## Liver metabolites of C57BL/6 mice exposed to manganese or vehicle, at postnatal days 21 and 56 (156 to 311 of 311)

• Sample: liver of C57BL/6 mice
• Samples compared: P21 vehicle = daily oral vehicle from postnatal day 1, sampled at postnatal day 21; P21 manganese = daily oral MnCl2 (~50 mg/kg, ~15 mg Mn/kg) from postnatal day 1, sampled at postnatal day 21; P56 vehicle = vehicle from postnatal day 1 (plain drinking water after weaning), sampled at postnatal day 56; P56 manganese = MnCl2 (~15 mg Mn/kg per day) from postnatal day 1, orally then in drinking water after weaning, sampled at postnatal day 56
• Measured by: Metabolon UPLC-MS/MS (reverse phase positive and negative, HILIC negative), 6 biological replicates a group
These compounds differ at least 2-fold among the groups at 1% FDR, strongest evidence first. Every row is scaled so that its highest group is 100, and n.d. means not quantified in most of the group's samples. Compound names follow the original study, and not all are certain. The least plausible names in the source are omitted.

| metabolite | P21 vehicle | P21 manganese | P56 vehicle | P56 manganese |
| --- | --- | --- | --- | --- |
| PC 17:0_18:1 (tentative) | 56 | 43 | 87 | 100 |
| Pterin | 64 | 43 | 99 | 100 |
| FA 20:2 | 27 | 100 | 19 | 15 |
| PE 18:1_20:4 (tentative) | 63 | 43 | 100 | 100 |
| DG 16:1_20:4 (tentative) | 100 | 23 | 32 | 28 |
| gamma-Glu-Val | 35 | 28 | 100 | 65 |
| Butyrylglycine | 41 | 34 | 84 | 100 |
| Homostachydrine (tentative) | 100 | 16 | 50 | 84 |
| Sphinganine | 75 | 100 | 35 | 35 |
| Corticosterone | 100 | 85 | 37 | 13 |
| Betonicine | 100 | 15 | 41 | 49 |
| Heme | 61 | 100 | 40 | 18 |
| gamma-Glu-Trp | 47 | 100 | 51 | 26 |
| Adenosine 3',5'-diphosphate | 16 | 100 | 40 | 17 |
| 2,3-Dihydroxybutyric acid | 45 | 100 | 31 | 39 |
| LPC O-16:0 | 45 | 100 | 43 | 55 |
| Ursodeoxycholic acid | 51 | 20 | 100 | 68 |
| PE 18:0_18:1 | 89 | 44 | 100 | 95 |
| Murideoxycholic acid | 40 | 18 | 100 | 53 |
| 3-Hydroxydecanoic acid | 48 | 100 | 35 | 37 |
| 5-Methyluridine | 100 | 74 | 61 | 41 |
| PE 18:2_22:6 (tentative) | 60 | 100 | 39 | 43 |
| DG 18:2_18:2 (tentative) | 100 | 81 | 56 | 35 |
| Nicotinamide N-oxide | 54 | 100 | 34 | 53 |
| PC 18:2_18:3 (tentative) | 96 | 100 | 45 | 35 |
| gamma-Glu-Glu | 41 | 83 | 84 | 100 |
| FA 16:2 | 45 | 100 | 31 | 24 |
| Maltopentaose | 28 | 17 | 61 | 100 |
| 12-HHTrE | 85 | 100 | 48 | 30 |
| Adenylylguanosine (tentative) | 51 | 100 | 32 | 38 |
| 16-Hydroxyhexadecanoic acid | 44 | 61 | 88 | 100 |
| Quinolinic acid | 100 | 83 | 38 | 32 |
| PC 18:0_20:3 (tentative) | 55 | 49 | 99 | 100 |
| epsilon-(gamma-Glutamyl)lysine | 53 | 100 | 54 | 40 |
| MG 14:0 | 26 | 100 | 16 | 16 |
| MG 16:1 (tentative) | 25 | 27 | 97 | 100 |
| MG 20:2 (tentative) | 27 | 100 | 20 | 15 |
| Prostaglandin F2alpha | 100 | 84 | 49 | 26 |
| 6-Phosphogluconic acid | 78 | 100 | 70 | 28 |
| Myristic acid | 33 | 100 | 22 | 19 |
| SM 18:1;O2/18:0 | 88 | 100 | 59 | 29 |
| Cer 18:0;O2/18:0 (tentative) | 100 | 77 | 36 | 25 |
| N-Acetylglucosaminylasparagine | 100 | 27 | 78 | 33 |
| Carnosine | 100 | 63 | 43 | 36 |
| Urocanic acid | 32 | 100 | 39 | 30 |
| CAR 18:0 | 78 | 100 | 59 | 41 |
| dCMP | 79 | 100 | 49 | 41 |
| CAR 15:0 (tentative) | 100 | 100 | 54 | 35 |
| SM 33:1;O2 (tentative) | 52 | 100 | 47 | 34 |
| LPC 22:0 | 49 | 100 | 35 | 61 |
| SM 18:2;O2/16:0 or SM 18:1;O2/16:1 (tentative) | 57 | 100 | 40 | 41 |
| 12-HETE | 70 | 100 | 56 | 28 |
| Sedoheptulose 7-phosphate | 35 | 53 | 77 | 100 |
| PI 18:0_20:3 (tentative) | 48 | 37 | 94 | 100 |
| SM 34:1;O2 | 66 | 100 | 49 | 39 |
| gamma-Glu-Ile (tentative) | 56 | 35 | 100 | 72 |
| 1-Methylnicotinamide | 20 | 43 | 96 | 100 |
| PC O-18:0/20:4 (tentative) | 57 | 100 | 56 | 39 |
| 2,4-Dihydroxybutanoic acid | 100 | 51 | 32 | 55 |
| PI 18:1_20:4 (tentative) | 36 | 55 | 75 | 100 |
| N-Acetylputrescine | 79 | 100 | 43 | 36 |
| Pyroglutamylalanine (tentative) | 38 | 100 | 29 | 30 |
| FA 24:6 | 45 | 100 | 28 | 23 |
| PC 16:0_18:3 (tentative) | 96 | 42 | 77 | 100 |
| 1-Methyl-4-imidazoleacetic acid | 63 | 100 | 41 | 41 |
| CAR 4:0;OH | 33 | 100 | 43 | 56 |
| gamma-Glu-Cys | 45 | 37 | 85 | 100 |
| Aconitic acid | 28 | 100 | 34 | 84 |
| 4-Hydroxyhippuric acid | 43 | 21 | 43 | 100 |
| 3-Aminoisobutyric acid | 61 | 100 | 35 | 31 |
| Allantoic acid | 100 | 58 | 38 | 24 |
| CAR 18:1;OH | 34 | 100 | 57 | 48 |
| Ethylmalonic acid | 65 | 33 | 100 | 93 |
| UMP | 32 | 57 | 51 | 100 |
| 3-Methyladipic acid | 22 | 65 | 51 | 100 |
| N2-Acetyllysine | 50 | 24 | 51 | 100 |
| Guanylylcytidine | 69 | 100 | 34 | 48 |
| Tauromuricholic acid | 40 | 100 | 25 | 51 |
| Stachydrine | 100 | 28 | 59 | 70 |
| CAR 3:0 | 37 | 100 | 35 | 50 |
| gamma-Glu-Leu | 61 | 41 | 100 | 85 |
| CAR 17:0 (tentative) | 98 | 100 | 65 | 33 |
| Imidazolepropionic acid | 76 | 34 | 60 | 100 |
| Bilirubin | 51 | 100 | 33 | 60 |
| SM 41:2;O2 (tentative) | 48 | 56 | 64 | 100 |
| Spermidine | 100 | 43 | 52 | 53 |
| Methylsuccinoylcarnitine | 47 | 93 | 33 | 100 |
| Adipic acid | 73 | 100 | 42 | 48 |
| 3-Methylglutaric acid or 2-Methylglutaric acid | 73 | 100 | 43 | 48 |
| gamma-Glu-His | 43 | 100 | 70 | 55 |
| 1-Methylinosine | 91 | 100 | 45 | 38 |
| CAR 16:1 (tentative) | 47 | 38 | 91 | 100 |
| DG 18:2_20:4 (tentative) | 100 | 97 | 48 | 43 |
| DG 18:1_18:2 | 79 | 46 | 100 | 80 |
| Anthranilic acid | 51 | 100 | 45 | 30 |
| Nicotinamide riboside | 100 | 35 | 60 | 61 |
| CAR 3:0;DC | 41 | 67 | 80 | 100 |
| Orotic acid | 92 | 100 | 72 | 33 |
| PE 18:1_20:3 (tentative) | 61 | 46 | 96 | 100 |
| Thymidine | 100 | 65 | 53 | 39 |
| SM 38:2;O2 (tentative) | 100 | 96 | 37 | 64 |
| PE 16:0_18:0 (tentative) | 100 | 42 | 41 | 35 |
| Homocitrulline | 62 | 100 | 44 | 49 |
| Phosphoenolpyruvic acid | 100 | 48 | 96 | 52 |
| Glucuronic acid | 100 | 30 | 75 | 51 |
| Pipecolic acid | 100 | 41 | 76 | 84 |
| Acetylglycine | 39 | 100 | 34 | 43 |
| Guanine | 83 | 100 | 44 | 73 |
| Isocaproylglycine | 32 | 39 | 61 | 100 |
| FA 12:1 | 32 | 100 | 31 | 32 |
| PC 18:1_18:2 (tentative) | 50 | 43 | 100 | 92 |
| GMP | 38 | 65 | 46 | 100 |
| Dihydroxyacetone phosphate | 62 | 37 | 93 | 100 |
| N-Lactoyltyrosine | 100 | 46 | 89 | 72 |
| Hexanoyltaurine | 43 | 42 | 100 | 96 |
| 4-Hydroxyphenylacetic acid | 43 | 100 | 38 | 50 |
| Cytidylyluridine (tentative) | 82 | 100 | 34 | 62 |
| Erythritol | 76 | 38 | 100 | 90 |
| SM 39:2;O2 (tentative) | 40 | 36 | 35 | 100 |
| LPC 24:1 (tentative) | 56 | 100 | 44 | 78 |
| SM 39:1;O2 (tentative) | 61 | 46 | 54 | 100 |
| UDP-N-acetylglucosamine or UDP-N-acetylgalactosamine | 40 | 71 | 84 | 100 |
| CAR 4:0 | 38 | 100 | 42 | 52 |
| PC O-18:0/18:2 (tentative) | 60 | 100 | 39 | 60 |
| N-Acetyltyrosine | 100 | 90 | 73 | 41 |
| Picolinic acid | 100 | 87 | 69 | 40 |
| Palmitoleic acid | 42 | 37 | 100 | 88 |
| N-Acetyltryptophan | 100 | 99 | 80 | 44 |
| N-Formylmethionine | 47 | 40 | 64 | 100 |
| Suberic acid | 56 | 100 | 45 | 44 |
| N-Lactoylvaline | 89 | 41 | 100 | 81 |
| LPC 20:2 (tentative) | 68 | 100 | 43 | 68 |
| Ribulose or Xylulose | 40 | 100 | 40 | 39 |
| Glutamine | 36 | 100 | 37 | 53 |
| Methylsuccinic acid | 79 | 100 | 41 | 39 |
| Betaine aldehyde | 83 | 100 | 64 | 43 |
| LPC 22:1 (tentative) | 40 | 45 | 39 | 100 |
| Glycerophosphoserine (tentative) | 90 | 44 | 92 | 100 |
| Kynurenine | 51 | 100 | 43 | 42 |
| Oleoyl ethanolamide | 42 | 44 | 100 | 83 |
| Mannose | 54 | 43 | 100 | 80 |
| Xanthopterin | 47 | 45 | 100 | 91 |
| N-Methylproline | 100 | 48 | 47 | 42 |
| 3-Hydroxyisobutyric acid | 49 | 100 | 47 | 43 |
| Pyroglutamylvaline | 58 | 100 | 64 | 42 |
| Hydroxytrimethyllysine (tentative) | 76 | 43 | 78 | 100 |
| Glucuronic acid 1-phosphate (tentative) | 100 | 45 | 64 | 50 |
| LPC 19:0 | 52 | 43 | 47 | 100 |
| 4-Hydroxyglutamic acid | 100 | 80 | 62 | 45 |
| Capric acid | 67 | 100 | 60 | 44 |
| Deoxyadenosine | 100 | 95 | 47 | 48 |
| N6-Methyllysine | 100 | 46 | 61 | 61 |
| Phenyllactic acid | 86 | 47 | 91 | 100 |
| gamma-Glu-Tyr | 48 | 93 | 100 | 60 |
| PE 16:0_16:0 (tentative) | 100 | 49 | 58 | 52 |
| 5-Methylcytidine | 57 | 50 | 66 | 100 |